Phenylalanine (entries 1 to 235 of 940)

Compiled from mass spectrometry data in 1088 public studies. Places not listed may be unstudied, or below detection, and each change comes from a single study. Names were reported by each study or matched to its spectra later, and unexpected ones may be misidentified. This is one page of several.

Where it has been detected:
- blood serum (Homo sapiens): 63 studies
- blood plasma (Homo sapiens): 57 studies
- blood serum (Mus musculus): 53 studies
- feces (Mus musculus): 51 studies
- feces (Homo sapiens): 41 studies
- liver (Mus musculus): 33 studies
- blood plasma (Mus musculus): 19 studies
- urine (Homo sapiens): 15 studies
- blood serum (Rattus norvegicus): 15 studies
- cecal contents (Mus musculus): 13 studies
- brain (Mus musculus): 12 studies
- colon contents (Mus musculus): 11 studies
- leaf (Arabidopsis thaliana): 9 studies
- heart (Mus musculus): 9 studies
- rumen fluid (Bos taurus): 8 studies
- saliva (Homo sapiens): 8 studies
- cultured cells (Staphylococcus aureus): 8 studies
- cultured cells (Escherichia coli): 7 studies
- cecal contents (Gallus gallus): 7 studies
- blood (Homo sapiens): 7 studies
- cultured cells (Saccharomyces cerevisiae): 7 studies
- milk (Bos taurus): 6 studies
- hippocampus (Mus musculus): 6 studies
- cecal contents (Rattus norvegicus): 6 studies
- feces (Rattus norvegicus): 6 studies
- bone marrow-derived macrophages (Mus musculus): 5 studies
- colon (Mus musculus): 5 studies
- blood plasma (Rattus norvegicus): 5 studies
- root (Arabidopsis thaliana): 4 studies
- blood plasma (Bos taurus): 4 studies
- blood serum (Bos taurus): 4 studies
- head (Drosophila melanogaster): 4 studies
- red blood cells (Homo sapiens): 4 studies
- intestinal contents (Mus musculus): 4 studies
- gastrocnemius muscle (Mus musculus): 4 studies
- liver (Rattus norvegicus): 4 studies
- blood serum (Sus scrofa): 4 studies
- leaf (Arabidopsis thaliana with Pseudomonas syringae): 3 studies
- leaf (Camellia sinensis): 3 studies
- larva (Danio rerio): 3 studies
- HEK293 cells (Homo sapiens): 3 studies
- HepG2 cells (Homo sapiens): 3 studies
- AGS cells (Homo sapiens): 3 studies
- cerebrospinal fluid (Homo sapiens): 3 studies
- breast milk (Homo sapiens): 3 studies
- cerebral cortex (Mus musculus): 3 studies
- RAW264.7 cells (Mus musculus): 3 studies
- leaf (Nicotiana tabacum): 3 studies
- cultured cells (Salmonella enterica): 3 studies
- cultured cells (Schizosaccharomyces pombe): 3 studies
- leaf (Solanum lycopersicum): 3 studies
- tuber (Solanum tuberosum): 3 studies
- leaf (Solanum tuberosum): 3 studies
- blood plasma (Sus scrofa): 3 studies
- feces (Sus scrofa): 3 studies
- cultured cells (Thalassiosira pseudonana): 3 studies
- wine (Vitis vinifera): 3 studies
- hindgut (Apis mellifera): 2 studies
- shoot (Arabidopsis thaliana): 2 studies
- mycelium (Aspergillus fumigatus): 2 studies
- feces (Bos taurus): 2 studies
- rectal contents (Bos taurus): 2 studies
- cultured cells (Candida glabrata): 2 studies
- rumen fluid (Capra hircus): 2 studies
- blood serum (Capra hircus): 2 studies
- seed (Chenopodium quinoa): 2 studies
- cultured cells (Chlamydomonas reinhardtii): 2 studies
- cultured cells (Chlorella sp.): 2 studies
- intestinal contents (Cyprinus carpio): 2 studies
- liver (Eleutheronema tetradactylum): 2 studies
- blood serum (Gallus gallus): 2 studies
- liver (Homo sapiens): 2 studies
- follicular fluid (Homo sapiens): 2 studies
- nasal lavage fluid (Homo sapiens): 2 studies
- seminal plasma (Homo sapiens): 2 studies
- MDA-MB-231 cells (Homo sapiens): 2 studies
- U2OS cells (Homo sapiens): 2 studies
- A549 cells (Homo sapiens): 2 studies
- dried blood spot (Homo sapiens): 2 studies
- synovial fluid (Homo sapiens): 2 studies
- sputum (Homo sapiens): 2 studies
- THP-1 cells (Homo sapiens): 2 studies
- cultured cells (Klebsiella pneumoniae): 2 studies
- cultured cells (Komagataella phaffii): 2 studies
- intestinal contents (Larimichthys crocea): 2 studies
- promastigotes (Leishmania donovani): 2 studies
- blood plasma (Macaca mulatta with Plasmodium knowlesi): 2 studies
- root (Medicago sativa): 2 studies
- cultured cells (Microcystis aeruginosa): 2 studies
- bone marrow-derived dendritic cells (Mus musculus): 2 studies
- hematopoietic stem cells (Mus musculus): 2 studies
- testis (Mus musculus): 2 studies
- placenta (Mus musculus): 2 studies
- stomach (Mus musculus): 2 studies
- tumor-associated macrophages (Mus musculus): 2 studies
- hepatocellular carcinoma (Mus musculus): 2 studies
- skeletal muscle (Mus musculus): 2 studies
- liver tumor (Mus musculus): 2 studies
- kidney (Mus musculus): 2 studies
- immortalized bone marrow-derived macrophages (Mus musculus): 2 studies
- quadriceps muscle (Mus musculus): 2 studies
- embryonic fibroblasts (Mus musculus): 2 studies
- liver (Oncorhynchus mykiss): 2 studies
- seed (Oryza sativa): 2 studies
- grain (Oryza sativa): 2 studies
- rumen fluid (Ovis aries): 2 studies
- longissimus dorsi muscle (Ovis aries): 2 studies
- blood serum (Ovis aries): 2 studies
- cultured cells (Phaeodactylum tricornutum): 2 studies
- cultured cells (Prochlorococcus marinus): 2 studies
- cultured cells (Pseudomonas putida): 2 studies
- esophagus (Rattus norvegicus): 2 studies
- kidney (Rattus norvegicus): 2 studies
- cultured cells (Streptococcus pneumoniae): 2 studies
- heart (Sus scrofa): 2 studies
- bloodstream form (Trypanosoma brucei): 2 studies
- leaf (Vitis vinifera): 2 studies
- seawater (microbial community): 2 studies
- whey (Acetobacter fabarum with Lactococcus lactis with Bos taurus): 1 study
- whey (Acetobacter ghanensis with Lactococcus lactis with Bos taurus): 1 study
- cultured cells (Acidithiobacillus ferrooxidans): 1 study
- intestinal contents (Acrossocheilus fasciatus): 1 study
- salivary gland (Aedes aegypti): 1 study
- cultured cells (Aeromonas veronii): 1 study
- skin (Ahaetulla prasina): 1 study
- cultured cells (Alexandrium pacificum): 1 study
- leaf (Amaranthus caudatus): 1 study
- seed (Amaranthus caudatus): 1 study
- leaf (Amaranthus cruentus): 1 study
- seed (Amaranthus cruentus): 1 study
- leaf (Amaranthus hypochondriacus): 1 study
- seed (Amaranthus hypochondriacus): 1 study
- cultured cells (Amphidinium sp.): 1 study
- jejunal contents (Anas platyrhynchos): 1 study
- skin (Anas platyrhynchos): 1 study
- feces (Andrias davidianus): 1 study
- larva (Anisakis simplex): 1 study
- embryo (Anopheles gambiae): 1 study
- abdomen (Apis mellifera): 1 study
- hemolymph (Apis mellifera): 1 study
- liver (Aquarana catesbeiana): 1 study
- leaf (Arabidopsis lyrata): 1 study
- whole plant (Arabidopsis thaliana): 1 study
- seedling (Arabidopsis thaliana): 1 study
- rosette (Arabidopsis thaliana): 1 study
- cell suspension culture (Arabidopsis thaliana): 1 study
- aerial parts (Arabidopsis thaliana): 1 study
- seed (Arabidopsis thaliana): 1 study
- leaf (Arachis hypogaea): 1 study
- root (Arachis hypogaea): 1 study
- polyp (Aurelia coerulea): 1 study
- polyp (Aurelia coerulea with Bacillus paramycoides): 1 study
- fruiting body (Auricularia heimuer): 1 study
- cultured cells (Auxenochlorella pyrenoidosa): 1 study
- leaf (Avena sativa): 1 study
- grain (Avena sativa): 1 study
- coelomic fluid (Azumapecten farreri): 1 study
- cultured cells (Bacillus siamensis): 1 study
- cultured cells (Bacteria): 1 study
- taproot (Beta vulgaris): 1 study
- midgut (Bombyx mori): 1 study
- whole organism (Bombyx mori): 1 study
- whole larva (Bombyx mori): 1 study
- liver (Bos grunniens): 1 study
- rumen fluid (Bos grunniens): 1 study
- milk (Bos grunniens): 1 study
- jejunum (Bos grunniens): 1 study
- jejunum (Bos grunniens with Escherichia coli): 1 study
- jejunum (Bos grunniens with Escherichia coli with Pediococcus pentosaceus): 1 study
- liver (Bos taurus): 1 study
- rumen epithelium (Bos taurus): 1 study
- jejunal contents (Bos taurus): 1 study
- colostrum (Bos taurus): 1 study
- kefir (Bos taurus): 1 study
- mammary epithelial cells (Bos taurus): 1 study
- mammary gland (Bos taurus): 1 study
- mesophyll cells (Brassica napus): 1 study
- guard cells (Brassica napus): 1 study
- shoot (Brassica napus): 1 study
- root (Brassica rapa): 1 study
- milk (Bubalus bubalis): 1 study
- whole organism (Caenorhabditis elegans): 1 study
- copepodite (Calanus helgolandicus with Calanus finmarchicus): 1 study
- tea infusion (Camellia sinensis): 1 study
- cultured cells (Candida albicans): 1 study
- blood plasma (Canis lupus familiaris): 1 study
- ovary (Canis lupus familiaris): 1 study
- blood serum (Canis lupus familiaris): 1 study
- inflorescence (Cannabis sativa): 1 study
- blood plasma (Capra hircus): 1 study
- skeletal muscle (Capra hircus): 1 study
- skin (Capra hircus): 1 study
- rectal contents (Capra hircus): 1 study
- milk (Capra hircus): 1 study
- feces (Capra hircus): 1 study
- ovary (Capra hircus): 1 study
- uterus (Capra hircus): 1 study
- pericarp (Capsicum annuum): 1 study
- seed (Capsicum annuum): 1 study
- placenta (Capsicum annuum): 1 study
- calyx (Capsicum annuum): 1 study
- fruit stalk (Capsicum annuum): 1 study
- shoot apical meristem (Carica papaya): 1 study
- feces (Cervus elaphus): 1 study
- antler tip mesenchyme (Cervus nippon): 1 study
- cultured cells (Chaetoceros affinis): 1 study
- seed (Chenopodium album): 1 study
- seed (Chenopodium formosanum): 1 study
- leaf (Chimonobambusa quadrangularis): 1 study
- cultured cells (Chlorella): 1 study
- cultured cells (Chromochloris zofingiensis): 1 study
- plant-based burger (Cicer arietinum with Beta vulgaris with Daucus carota with Allium cepa with Allium sativum with Avena sativa with Manihot esculenta): 1 study
- fruit pith (Citrus reticulata): 1 study
- pistil (Clematis): 1 study
- cultured cells (Comamonas testosteroni): 1 study
- visceral mass (Corbicula fluminea): 1 study
- cultured cells (Coscinodiscus granii): 1 study
- cultured cells (Coscinodiscus granii with Lagenisma coscinodisci): 1 study
- cultured cells (Coscinodiscus radiatus): 1 study
- cultured cells (Coscinodiscus radiatus with Marinobacter sp. CS1): 1 study
- cultured cells (Coscinodiscus radiatus with Mameliella sp. CS4): 1 study
- sperm (Crassostrea gigas): 1 study
- oocytes (Crassostrea gigas): 1 study
- CHO cells (Cricetulus griseus): 1 study
- needle (Cryptomeria fortunei): 1 study
- leaf (Cucumis sativus): 1 study
- root (Cucurbita pepo): 1 study
- hindgut (Cyprinus carpio): 1 study
- hindgut (Cyprinus carpio with Aeromonas hydrophila): 1 study
- mycelium (Cytospora chrysosperma): 1 study
- xylem (Dalbergia odorifera): 1 study
- larva (Danio rerio with Streptococcus pneumoniae): 1 study
- intestine (Danio rerio): 1 study
- mycelium (Diaporthe nobilis with Bacillus velezensis): 1 study
- tuber (Dioscorea polystachya): 1 study